**Cytidine (entries 1 to 261 of 522)**

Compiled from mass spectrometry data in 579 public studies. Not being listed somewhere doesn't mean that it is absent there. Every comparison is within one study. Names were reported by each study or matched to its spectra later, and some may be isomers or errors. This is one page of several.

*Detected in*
* blood serum (Mus musculus)  35 studies
* feces (Mus musculus)  33 studies
* liver (Mus musculus)  29 studies
* feces (Homo sapiens)  23 studies
* blood plasma (Homo sapiens)  20 studies
* blood plasma (Mus musculus)  16 studies
* blood serum (Rattus norvegicus)  13 studies
* urine (Homo sapiens)  10 studies
* blood serum (Homo sapiens)  9 studies
* cecal contents (Mus musculus)  8 studies
* colon contents (Mus musculus)  8 studies
* blood (Homo sapiens)  7 studies
* heart (Mus musculus)  7 studies
* cultured cells (Escherichia coli)  6 studies
* brain (Mus musculus)  6 studies
* cultured cells (Staphylococcus aureus)  6 studies
* blood plasma (Bos taurus)  5 studies
* cecal contents (Gallus gallus)  5 studies
* intestinal contents (Mus musculus)  5 studies
* blood plasma (Rattus norvegicus)  5 studies
* blood serum (Sus scrofa)  5 studies
* rumen fluid (Bos taurus)  4 studies
* head (Drosophila melanogaster)  4 studies
* hippocampus (Mus musculus)  4 studies
* blood serum (Bos taurus)  3 studies
* feces (Bos taurus)  3 studies
* saliva (Homo sapiens)  3 studies
* MDA-MB-231 cells (Homo sapiens)  3 studies
* breast milk (Homo sapiens)  3 studies
* red blood cells (Homo sapiens)  3 studies
* cerebral cortex (Mus musculus)  3 studies
* colon (Mus musculus)  3 studies
* gastrocnemius muscle (Mus musculus)  3 studies
* blood serum (Ovis aries)  3 studies
* cecal contents (Rattus norvegicus)  3 studies
* liver (Rattus norvegicus)  3 studies
* cultured cells (Saccharomyces cerevisiae)  3 studies
* cultured cells (Schizosaccharomyces pombe)  3 studies
* leaf (Arabidopsis thaliana)  2 studies
* leaf (Arabidopsis thaliana with Pseudomonas syringae)  2 studies
* milk (Bos taurus)  2 studies
* leaf (Camellia sinensis)  2 studies
* rumen fluid (Capra hircus)  2 studies
* blood serum (Capra hircus)  2 studies
* intestinal contents (Cyprinus carpio)  2 studies
* liver (Eleutheronema tetradactylum)  2 studies
* blood serum (Gallus gallus)  2 studies
* HEK293 cells (Homo sapiens)  2 studies
* seminal plasma (Homo sapiens)  2 studies
* AGS cells (Homo sapiens)  2 studies
* synovial fluid (Homo sapiens)  2 studies
* sputum (Homo sapiens)  2 studies
* cultured cells (Klebsiella pneumoniae)  2 studies
* intestinal contents (Larimichthys crocea)  2 studies
* bone marrow-derived dendritic cells (Mus musculus)  2 studies
* lung (Mus musculus)  2 studies
* testis (Mus musculus)  2 studies
* placenta (Mus musculus)  2 studies
* stomach (Mus musculus)  2 studies
* RAW264.7 cells (Mus musculus)  2 studies
* tumor-associated macrophages (Mus musculus)  2 studies
* quadriceps muscle (Mus musculus)  2 studies
* bone marrow-derived macrophages (Mus musculus)  2 studies
* liver (Oncorhynchus mykiss)  2 studies
* grain (Oryza sativa)  2 studies
* longissimus dorsi muscle (Ovis aries)  2 studies
* leaf (Solanum lycopersicum)  2 studies
* heart (Sus scrofa)  2 studies
* bloodstream form (Trypanosoma brucei)  2 studies
* cultured cells (Acidithiobacillus ferrooxidans)  1 study
* cultured cells (Acinetobacter baumannii)  1 study
* salivary gland (Aedes aegypti)  1 study
* cultured cells (Aeromonas veronii)  1 study
* venom (Agkistrodon piscivorus)  1 study
* skin (Ahaetulla prasina)  1 study
* cultured cells (Alexandrium pacificum)  1 study
* leaf (Amaranthus caudatus)  1 study
* seed (Amaranthus caudatus)  1 study
* leaf (Amaranthus cruentus)  1 study
* seed (Amaranthus cruentus)  1 study
* leaf (Amaranthus hypochondriacus)  1 study
* seed (Amaranthus hypochondriacus)  1 study
* jejunal contents (Anas platyrhynchos)  1 study
* skin (Anas platyrhynchos)  1 study
* feces (Andrias davidianus)  1 study
* larva (Anisakis simplex)  1 study
* embryo (Anopheles gambiae)  1 study
* abdomen (Apis mellifera)  1 study
* liver (Aquarana catesbeiana)  1 study
* leaf (Arabidopsis lyrata)  1 study
* root (Arabidopsis thaliana)  1 study
* cell suspension culture (Arabidopsis thaliana)  1 study
* mycelium (Aspergillus fumigatus)  1 study
* polyp (Aurelia coerulea)  1 study
* polyp (Aurelia coerulea with Bacillus paramycoides)  1 study
* coelomic fluid (Azumapecten farreri)  1 study
* taproot (Beta vulgaris)  1 study
* brain (Bombus terrestris)  1 study
* hemolymph (Bombus terrestris)  1 study
* whole organism (Bombyx mori)  1 study
* liver (Bos grunniens)  1 study
* jejunum (Bos grunniens)  1 study
* jejunum (Bos grunniens with Escherichia coli)  1 study
* jejunum (Bos grunniens with Escherichia coli with Pediococcus pentosaceus)  1 study
* liver (Bos taurus)  1 study
* rumen epithelium (Bos taurus)  1 study
* jejunal contents (Bos taurus)  1 study
* colostrum (Bos taurus)  1 study
* mammary epithelial cells (Bos taurus)  1 study
* venom (Bothrops moojeni)  1 study
* mesophyll cells (Brassica napus)  1 study
* guard cells (Brassica napus)  1 study
* copepodite (Calanus helgolandicus with Calanus finmarchicus)  1 study
* tea infusion (Camellia sinensis)  1 study
* cultured cells (Candidatus Fonsibacter ubiquis)  1 study
* ovary (Canis lupus familiaris)  1 study
* blood serum (Canis lupus familiaris)  1 study
* inflorescence (Cannabis sativa)  1 study
* blood plasma (Capra hircus)  1 study
* skeletal muscle (Capra hircus)  1 study
* testis (Capra hircus)  1 study
* rectal contents (Capra hircus)  1 study
* feces (Capra hircus)  1 study
* ovary (Capra hircus)  1 study
* uterus (Capra hircus)  1 study
* venom (Cerastes cerastes)  1 study
* antler tip mesenchyme (Cervus nippon)  1 study
* cultured cells (Chaetoceros affinis)  1 study
* seed (Chenopodium quinoa)  1 study
* leaf (Chimonobambusa quadrangularis)  1 study
* cultured cells (Chlamydomonas reinhardtii)  1 study
* cultured cells (Chlorella sp.)  1 study
* cultured cells (Chromochloris zofingiensis)  1 study
* fruit pith (Citrus reticulata)  1 study
* pistil (Clematis)  1 study
* venom (Crotalus durissus)  1 study
* venom (Crotalus viridis)  1 study
* root (Cucurbita pepo)  1 study
* hindgut (Cyprinus carpio)  1 study
* hindgut (Cyprinus carpio with Aeromonas hydrophila)  1 study
* venom (Daboia siamensis)  1 study
* xylem (Dalbergia odorifera)  1 study
* intestine (Danio rerio)  1 study
* venom (Dendroaspis polylepis)  1 study
* whole body (Drosophila melanogaster)  1 study
* hemolymph (Drosophila melanogaster)  1 study
* muscle (Drosophila melanogaster)  1 study
* brain (Eleutheronema tetradactylum)  1 study
* cultured cells (Enterococcus faecalis)  1 study
* floral nectar (Eriobotrya japonica)  1 study
* honey (Eriobotrya japonica)  1 study
* hepatopancreas (Eriocheir sinensis)  1 study
* feces (Felis catus)  1 study
* fruit (Fragaria x ananassa)  1 study
* mycelium (Fusarium oxysporum)  1 study
* lung (Gallus gallus)  1 study
* lung (Gallus gallus with Avian orthoavulavirus 1)  1 study
* blood plasma (Gallus gallus)  1 study
* blood plasma (Gallus gallus with Mycoplasma synoviae)  1 study
* seminal plasma (Gallus gallus)  1 study
* breast muscle (Gallus gallus)  1 study
* feces (Gallus gallus)  1 study
* liver (Gallus gallus)  1 study
* subcutaneous adipose tissue (Gallus gallus domesticus)  1 study
* leaf (Ginkgo biloba)  1 study
* hypocotyl (Glycine max with Rhizoctonia solani)  1 study
* root (Glycine max)  1 study
* cultured cells (Helicobacter pylori)  1 study
* erythroblasts (Homo sapiens)  1 study
* liver (Homo sapiens)  1 study
* heart (Homo sapiens)  1 study
* T47D cells (Homo sapiens)  1 study
* fibroblasts (Homo sapiens)  1 study
* carotid atherosclerotic plaque (Homo sapiens)  1 study
* NCI-H2452 cells (Homo sapiens)  1 study
* NCI-H28 cells (Homo sapiens)  1 study
* vaginal secretion (Homo sapiens)  1 study
* brain organoids (Homo sapiens)  1 study
* HCT116 cells (Homo sapiens)  1 study
* H1792 cells (Homo sapiens)  1 study
* colostrum (Homo sapiens)  1 study
* HK-2 cells (Homo sapiens)  1 study
* U2OS cells (Homo sapiens)  1 study
* dried blood spot (Homo sapiens)  1 study
* THLE-2 cells (Homo sapiens)  1 study
* RPTEC/TERT1 cells (Homo sapiens)  1 study
* left atrial appendage (Homo sapiens)  1 study
* monocytes (Homo sapiens)  1 study
* tear fluid (Homo sapiens)  1 study
* glioma cells (Homo sapiens)  1 study
* pluripotent stem cells (Homo sapiens)  1 study
* definitive endoderm (Homo sapiens)  1 study
* AGS cells (Homo sapiens with Helicobacter pylori)  1 study
* AGS cells (Homo sapiens with Helicobacter pylori with Latilactobacillus sakei)  1 study
* colon (Homo sapiens)  1 study
* bronchial epithelial lining fluid (Homo sapiens)  1 study
* nasal lavage fluid (Homo sapiens)  1 study
* Ramos cells (Homo sapiens)  1 study
* PC-3M cells (Homo sapiens)  1 study
* ciPTEC cells (Homo sapiens)  1 study
* skin (Homo sapiens)  1 study
* HEK293T cells (Homo sapiens)  1 study
* patient-derived xenograft tumor (Homo sapiens with Mus musculus)  1 study
* breast tumor (Homo sapiens)  1 study
* meconium (Homo sapiens)  1 study
* THP-1 cells (Homo sapiens)  1 study
* MIA PaCa-2 cells (Homo sapiens)  1 study
* oropharynx (Homo sapiens)  1 study
* uterine fluid (Homo sapiens)  1 study
* SCC13 cells (Homo sapiens)  1 study
* MCF-7 cells (Homo sapiens)  1 study
* ciPTEC-14.4 cells (Homo sapiens)  1 study
* NCI-H295R cells (Homo sapiens)  1 study
* activated T cells (Homo sapiens)  1 study
* glioblastoma xenograft (Homo sapiens with Mus musculus)  1 study
* H9 embryonic stem cells (Homo sapiens)  1 study
* ascending aorta (Homo sapiens)  1 study
* follicular fluid (Homo sapiens)  1 study
* pancreas (Homo sapiens)  1 study
* Panc 10.05 cells (Homo sapiens)  1 study
* HepG2 cells (Homo sapiens)  1 study
* ISE6 cells (Ixodes scapularis)  1 study
* ISE6 cells (Ixodes scapularis with Anaplasma phagocytophilum)  1 study
* ISE6 cells (Ixodes scapularis with Borrelia burgdorferi)  1 study
* ISE6 cells (Ixodes scapularis with Rickettsia buchneri)  1 study
* leaf (Kandelia obovata)  1 study
* cultured cells (Komagataella phaffii)  1 study
* shoot (Lavandula angustifolia)  1 study
* promastigotes (Leishmania donovani)  1 study
* bud (Lycium barbarum)  1 study
* forewing (Lycorma delicatula)  1 study
* anterior insular cortex (Macaca fascicularis)  1 study
* parietal cortex (Macaca fascicularis)  1 study
* primary visual cortex (Macaca fascicularis)  1 study
* hepatopancreas (Macrobrachium rosenbergii)  1 study
* flower bud (Malus domestica)  1 study
* root (Medicago sativa)  1 study
* leaf (Medicago sativa)  1 study
* seed (Medicago truncatula)  1 study
* cultured cells (Mesotaenium endlicherianum)  1 study
* intestinal contents (Micropterus salmoides)  1 study
* venom (Micrurus spixii)  1 study
* glioblastoma (Mus musculus)  1 study
* chondrocytes (Mus musculus)  1 study
* duodenal contents (Mus musculus)  1 study
* jejunal contents (Mus musculus)  1 study
* ileal contents (Mus musculus)  1 study
* feces (Mus musculus with Romboutsia ilealis)  1 study
* lung (Mus musculus with Aspergillus fumigatus)  1 study
* brown adipocytes (Mus musculus)  1 study
* sperm (Mus musculus)  1 study
* skin (Mus musculus)  1 study
* blood (Mus musculus)  1 study
* B16 cells (Mus musculus)  1 study
* oral squamous cell carcinoma (Mus musculus)  1 study
* heart left ventricle (Mus musculus)  1 study
* group 2 innate lymphoid cells (Mus musculus)  1 study
* feces (Mus musculus with Rhizopus microsporus)  1 study
* Kupffer cells (Mus musculus)  1 study
* hepatocellular carcinoma (Mus musculus)  1 study
* mammary tumor (Mus musculus)  1 study